**Ala-Leu**

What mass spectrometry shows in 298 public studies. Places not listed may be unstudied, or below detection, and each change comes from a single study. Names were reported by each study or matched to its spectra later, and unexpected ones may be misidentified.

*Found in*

• feces (Mus musculus); 35 studies
• feces (Homo sapiens); 27 studies
• liver (Mus musculus); 16 studies
• cecal contents (Mus musculus); 9 studies
• blood serum (Homo sapiens); 8 studies
• rumen fluid (Bos taurus); 6 studies
• colon contents (Mus musculus); 5 studies
• cecal contents (Gallus gallus); 4 studies
• saliva (Homo sapiens); 4 studies
• cecal contents (Rattus norvegicus); 4 studies
• hippocampus (Mus musculus); 3 studies
• intestinal contents (Mus musculus); 3 studies
• feces (Rattus norvegicus); 3 studies
• leaf (Arabidopsis thaliana); 2 studies
• cultured cells (Bacillus siamensis); 2 studies
• rectal contents (Bos taurus); 2 studies
• blood serum (Bos taurus); 2 studies
• root (Glycine max); 2 studies
• HEK293 cells (Homo sapiens); 2 studies
• AGS cells (Homo sapiens); 2 studies
• tumor-associated macrophages (Mus musculus); 2 studies
• colon (Mus musculus); 2 studies
• liver (Oncorhynchus mykiss); 2 studies
• liver (Rattus norvegicus); 2 studies
• blood serum (Rattus norvegicus); 2 studies
• leaf (Solanum tuberosum); 2 studies
• intestinal contents (Acrossocheilus fasciatus); 1 study
• feces (Andrias davidianus); 1 study
• whole body (Anopheles coluzzii with Plasmodium falciparum); 1 study
• hindgut (Apis mellifera); 1 study
• abdomen (Apis mellifera); 1 study
• liver (Aquarana catesbeiana); 1 study
• leaf (Arabidopsis thaliana with Botrytis cinerea); 1 study
• leaf (Arabidopsis thaliana with Pseudomonas syringae); 1 study
• leaf (Arachis hypogaea); 1 study
• mycelium (Aspergillus fumigatus); 1 study
• polyp (Aurelia coerulea); 1 study
• polyp (Aurelia coerulea with Bacillus paramycoides); 1 study
• fruiting body (Auricularia heimuer); 1 study
• cultured cells (Auxenochlorella pyrenoidosa); 1 study
• taproot (Beta vulgaris); 1 study
• brain (Bombus terrestris); 1 study
• hemolymph (Bombus terrestris); 1 study
• midgut (Bombyx mori); 1 study
• rumen fluid (Bos grunniens); 1 study
• feces (Bos taurus); 1 study
• blood plasma (Bos taurus); 1 study
• leaf (Bougainvillea spectabilis); 1 study
• leaf (Camellia sinensis); 1 study
• ovary (Canis lupus familiaris); 1 study
• rumen fluid (Capra hircus); 1 study
• blood serum (Capra hircus); 1 study
• ovary (Capra hircus); 1 study
• uterus (Capra hircus); 1 study
• pericarp (Capsicum annuum); 1 study
• seed (Capsicum annuum); 1 study
• placenta (Capsicum annuum); 1 study
• calyx (Capsicum annuum); 1 study
• fruit stalk (Capsicum annuum); 1 study
• shoot apical meristem (Carica papaya); 1 study
• seed (Chenopodium album); 1 study
• seed (Chenopodium quinoa); 1 study
• leaf (Chimonobambusa quadrangularis); 1 study
• cultured cells (Chlorella); 1 study
• cultured cells (Chlorella sp.); 1 study
• pistil (Clematis); 1 study
• intestine (Ctenopharyngodon idella); 1 study
• root (Cucurbita pepo); 1 study
• hindgut (Cyprinus carpio); 1 study
• hindgut (Cyprinus carpio with Aeromonas hydrophila); 1 study
• intestinal contents (Cyprinus carpio); 1 study
• mycelium (Cytospora chrysosperma); 1 study
• bulbil (Dioscorea polystachya); 1 study
• brain (Eleutheronema tetradactylum); 1 study
• liver (Eleutheronema tetradactylum); 1 study
• hepatopancreas (Eriocheir sinensis); 1 study
• cultured cells (Escherichia coli); 1 study
• feces (Felis catus); 1 study
• ileal contents (Gallus gallus); 1 study
• breast muscle (Gallus gallus); 1 study
• jejunal contents (Gallus gallus); 1 study
• subcutaneous adipose tissue (Gallus gallus domesticus); 1 study
• leaf (Ginkgo biloba); 1 study
• leaf (Glycine max); 1 study
• seed (Glycine max); 1 study
• stem (Glycine max); 1 study
• cultured cells (Hannaella zeae); 1 study
• cultured cells (Helicobacter pylori); 1 study
• T47D cells (Homo sapiens); 1 study
• colorectal tumor (Homo sapiens); 1 study
• nasal lavage fluid (Homo sapiens); 1 study
• bronchoalveolar lavage fluid (Homo sapiens); 1 study
• colostrum (Homo sapiens); 1 study
• blood plasma (Homo sapiens); 1 study
• HK-2 cells (Homo sapiens); 1 study
• colon (Homo sapiens); 1 study
• left atrial appendage (Homo sapiens); 1 study
• breast milk (Homo sapiens); 1 study
• CD14+ monocytes (Homo sapiens); 1 study
• skin fibroblasts (Homo sapiens); 1 study
• glioma cells (Homo sapiens); 1 study
• kidney (Homo sapiens); 1 study
• biliary organoids (Homo sapiens); 1 study
• AGS cells (Homo sapiens with Helicobacter pylori); 1 study
• AGS cells (Homo sapiens with Helicobacter pylori with Latilactobacillus sakei); 1 study
• bronchial epithelial lining fluid (Homo sapiens); 1 study
• skin (Homo sapiens); 1 study
• patient-derived xenograft tumor (Homo sapiens with Mus musculus); 1 study
• breast tumor (Homo sapiens); 1 study
• leukocytes (Homo sapiens); 1 study
• MCF-7 cells (Homo sapiens); 1 study
• activated T cells (Homo sapiens); 1 study
• cultured cells (Klebsiella pneumoniae); 1 study
• cultured cells (Komagataella phaffii); 1 study
• hemolymph plasma (Litopenaeus vannamei with Vibrio parahaemolyticus); 1 study
• hepatopancreas (Macrobrachium rosenbergii); 1 study
• feces (Manis javanica with Manis pentadactyla); 1 study
• leaf (Medicago sativa); 1 study
• seed (Medicago truncatula); 1 study
• cultured cells (Microcystis aeruginosa); 1 study
• intestinal contents (Micropterus salmoides); 1 study
• blood serum (Mus musculus); 1 study
• chondrocytes (Mus musculus); 1 study
• hematopoietic stem cells (Mus musculus); 1 study
• feces (Mus musculus with Chlamydia muridarum); 1 study
• B16 cells (Mus musculus); 1 study
• oral squamous cell carcinoma (Mus musculus); 1 study
• femur (Mus musculus); 1 study
• MPC-5 cells (Mus musculus); 1 study
• feces (Mus musculus with Rhizopus microsporus); 1 study
• jejunum (Mus musculus); 1 study
• medial prefrontal cortex (Mus musculus); 1 study
• feces (Mus musculus with Limosilactobacillus fermentum); 1 study
• brain (Mus musculus); 1 study
• gastrocnemius muscle (Mus musculus); 1 study
• intestine (Mus musculus); 1 study
• CD4+ T cells (Mus musculus); 1 study
• colorectal tumor (Mus musculus); 1 study
• subcutaneous adipose tissue (Mus musculus); 1 study
• colonic contents (Mus musculus); 1 study
• gut contents (Mus musculus); 1 study
• stomach (Mus musculus); 1 study
• kidney (Mus musculus); 1 study
• NIH-3T3 cells (Mus musculus); 1 study
• placenta (Mus musculus); 1 study
• quadriceps muscle (Mus musculus); 1 study
• embryonic fibroblasts (Mus musculus); 1 study
• striatum (Mus musculus); 1 study
• heart (Mus musculus); 1 study
• bone marrow stromal cells (Mus musculus); 1 study
• leaf (Nicotiana tabacum); 1 study
• cultured cells (Nostoc sp.); 1 study
• abdominal aorta (Oryctolagus cuniculus); 1 study
• rumen fluid (Ovis aries); 1 study
• longissimus dorsi muscle (Ovis aries); 1 study
• feces (Ovis aries); 1 study
• feces (Panthera tigris altaica); 1 study
• hemolymph (Plagiodera versicolora); 1 study
• cultured cells (Pseudomonas umsongensis); 1 study
• kidney (Rattus norvegicus); 1 study
• myocardium (Rattus norvegicus); 1 study
• intestinal contents (Rattus norvegicus); 1 study
• feces (Rhinolophus ferrumequinum); 1 study
• cultured cells (Saccharomyces cerevisiae); 1 study
• intestine (Seriola dumerili); 1 study
• fruit (Solanum lycopersicum); 1 study
• shoot (Solanum tuberosum); 1 study
• leaf (Solanum tuberosum with Phytophthora infestans); 1 study
• cultured cells (Staphylococcus aureus); 1 study
• cultured cells (Streptococcus pneumoniae); 1 study
• cultured cells (Streptomyces coelicolor); 1 study
• biceps femoris muscle (Sus scrofa); 1 study
• cecal content (Sus scrofa); 1 study
• cervix (Sus scrofa); 1 study
• colon contents (Sus scrofa); 1 study
• blood serum (Sus scrofa); 1 study
• longissimus dorsi muscle (Sus scrofa); 1 study
• heart (Sus scrofa); 1 study
• IPEC-J2 cells (Sus scrofa); 1 study
• IPEC-J2 cells (Sus scrofa with Porcine epidemic diarrhea virus); 1 study
• IPEC-J2 cells (Sus scrofa with Rotavirus A); 1 study
• IPEC-J2 cells (Sus scrofa with Rotavirus A with Porcine epidemic diarrhea virus); 1 study
• pupa (Telenomus remus); 1 study
• feces (Trachemys scripta elegans); 1 study
• fruiting body (Tremella fuciformis); 1 study
• leaf (Triticum aestivum); 1 study
• mycelium (Verticillium dahliae); 1 study
• leaf (Vitis vinifera); 1 study
• leaf (Zea mays); 1 study
• fermented mung bean sour liquid (microbial community with Vigna radiata); 1 study
• cultured cells (microbial community); 1 study
• facial skin (microbial community with Mus musculus); 1 study
• compost (microbial community with Agaricus bisporus); 1 study
• fermented vegetable (microbial community with Brassica napus with Allium chrysanthum); 1 study
• hindgut (microbial community with Bombus terrestris); 1 study

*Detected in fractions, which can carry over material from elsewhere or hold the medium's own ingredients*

• cultured cells, culture medium (Saccharomyces cerevisiae); 2 studies
• cultured cells, culture medium (Akkermansia muciniphila); 1 study
• cell suspension culture, soluble fraction (Arabidopsis thaliana); 1 study
• cultured cells, culture medium (Bacillus sp. HC-1); 1 study
• cultured cells, extracellular vesicles (Bacillus subtilis); 1 study
• duodenum, mucus (Camelus bactrianus); 1 study
• jejunum, mucus (Camelus bactrianus); 1 study
• ileum, mucus (Camelus bactrianus); 1 study
• cultured cells, culture medium (Enterococcus faecalis); 1 study
• cultured cells, culture medium (Enterococcus faecium); 1 study
• cultured cells, culture medium (Gordonia sp. HAEJ-1); 1 study
• Caco-2 cells, culture medium (Homo sapiens); 1 study
• cultured cells, culture medium (Leucobacter sp. HA-1 with Bacillus sp. HC-1); 1 study
• cultured cells, culture medium (Leucobacter sp. HA-1 with Gordonia sp. HAEJ-1); 1 study
• hydroponic culture solution, root exudates (Pseudostellaria heterophylla); 1 study
• hydroponic culture solution, root exudates (Pseudostellaria heterophylla with Peucedanum praeruptorum); 1 study
• cultured cells, culture medium (Saccharomyces cerevisiae with Weissella confusa); 1 study
• cultured cells, culture medium (Streptomyces sp. HU2014); 1 study
• cultured cells, culture medium (Weissella confusa); 1 study
• synthetic bacterial community culture, culture medium (microbial community); 1 study
• biological soil crust, soil water (microbial community); 1 study

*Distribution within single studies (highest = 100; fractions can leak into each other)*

• Capsicum annuum: placenta 100, pericarp 45, seed 13, calyx 9, down to fruit stalk 4
• Camelus bactrianus: duodenum mucus 100, ileum mucus 11, jejunum mucus 6

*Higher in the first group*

• fasting blood serum from adults | diabetic kidney disease vs controls | 2.4-fold (n=8)
• caecal contents of juvenile BALB/c mice | LPS+OVA airway inflammation vs PBS control, females | 2.5-fold (n=5)
• Streptococcus pneumoniae D39 cells grown in chemically defined medium | manganese stress vs untreated | 1.7-fold (n=6)
• Streptococcus pneumoniae D39 cells grown in chemically defined medium | zinc stress vs untreated | 3.6-fold (n=6)
• immortalized mouse embryonic fibroblasts (Pkm2 floxed, Cre-ER) | Pkm2 knockout (4-hydroxytamoxifen-induced Cre-ER) vs wild type | 3.5-fold (n=4)
• feces of female C57BL/6J mice | oral live C. muridarum vs SPG control, day 7 | 2-fold (n=6)
• feces of female C57BL/6J mice | live vs heat-inactivated oral C. muridarum, day 7 | 4.6-fold (n=6)
• mung bean sour liquid, a traditionally fermented food | 24 h vs 1 h of fermentation | 2.5-fold (n=6)
• hearts of 15-week-old male FVB mice | ErbB2 knock-in plus ERRα knockout vs wild type | 4.3-fold (n=8)
• hearts of 15-week-old male FVB mice | ErbB2 knock-in plus ERRα knockout vs ErbB2 knock-in alone | 1.6-fold (n=8)
• intestine of C57BL/6 mice | LPS-induced sepsis vs untreated | 2-fold (n=7)
• liver of C57BL/6J mice | Ace2 knockout vs wild type | 1.8-fold (n=5)

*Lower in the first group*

• bulbils of field-grown Tiegun yam (Dioscorea polystachya) | expansion stage (115 days) vs initiation stage (70 days) | 2.3-fold (n=6)
• colorectal tumours of AOM/DSS-treated female C57BL/6J mice | Peptostreptococcus stomatis vs no bacterial intervention | 3.6-fold (n=3)
• brain heart infusion broth culture medium of Fusobacterium mortiferum ATCC 25557 | broth after Fusobacterium mortiferum growth vs uninoculated broth | 6.9-fold (n=4)
• culture supernatant of Saccharomyces cerevisiae F23 | Weissella confusa-conditioned medium vs fresh YPDM | 2.3-fold (n=3)
• culture supernatant of Saccharomyces cerevisiae F23 vs culture supernatant of Weissella confusa AR1038 grown in YPDM, filter-sterilized | after vs before S. cerevisiae F23 cultivation in Weissella-conditioned medium | 2.1-fold (n=3)
• LB broth culture supernatant for Sphingomonas paucimobilis | Sphingomonas paucimobilis-conditioned vs uninoculated LB medium | 16-fold (n=3)
• Streptococcus pneumoniae D39 cells grown in chemically defined medium | spxB mutant vs wild type | 15-fold (n=6)
• Streptococcus pneumoniae D39 cells grown in chemically defined medium | spxB lctO double mutant vs wild type | 9.5-fold (n=6)
• DMEM/F12 culture medium | E. coli-conditioned vs fresh DMEM/F12 medium | 27-fold (n=5)
• feces of female C57BL/6J mice | antibiotic treatment vs untreated | 2.2-fold (n=8)
• Huang Suan fermented vegetable made from young rapeseed pods and Allium chrysanthum | fermentation day 5 vs day 0 | 2.6-fold (n=3)
• Huang Suan fermented vegetable made from young rapeseed pods and Allium chrysanthum | fermentation day 10 vs day 0 | 2.8-fold (n=3)
• intestinal contents of male C57BL/6J mice | 24 h fasting vs ad libitum feeding | 4.1-fold (n=5)
• leaves of field-grown Vitis vinifera 'Malvasia Fina' vines | esca scorched leaves vs healthy vines | 2.7-fold (n=6)
• leaves of field-grown Vitis vinifera 'Malvasia Fina' vines | esca scorched vs chlorotic leaves | 2.9-fold (n=6)
• leaves of potato (Solanum tuberosum) plantlets | P. infestans 96 hpi vs before inoculation, susceptible cultivar Favorita | 2.9-fold (n=6)
• medial prefrontal cortex of adult male C57BL/6J mice | sodium butyrate (5 g/L, 1 week) vs untreated, both Scgn knockout | 8.4-fold (n=6)
• ovaries of female Jining Gray goats | 2 months old vs newborn | 4-fold (n=5)
• pupae of the egg parasitoid Telenomus remus dissected from Spodoptera frugiperda host eggs | 2 °C vs 26 °C for 4 h | 3.5-fold (n=6)
• shoot apices of the main stem of melon (Cucumis melo cv. Yangjiaocui-QX) plants | ethephon (200 ppm) vs water spray | 1.6-fold (n=3)

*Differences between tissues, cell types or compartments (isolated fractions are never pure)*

• Capsicum annuum | calyx vs pericarp | 5.2-fold lower (n=3)
• Camelus bactrianus mucus | ileal vs duodenal Peyer's patches | 8.8-fold lower (n=6)
• Camelus bactrianus mucus | jejunal vs duodenal Peyer's patches | 16-fold lower (n=6)
• Capsicum annuum | seed vs pericarp | 3.4-fold lower (n=3)